# TG 18:1_18:2_20:3

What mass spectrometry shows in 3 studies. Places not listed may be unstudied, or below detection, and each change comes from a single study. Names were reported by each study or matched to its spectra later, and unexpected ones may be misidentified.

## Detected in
- colorectal tumor (Homo sapiens)	1 study
- liver (Mus musculus)	1 study
- colon (Mus musculus)	1 study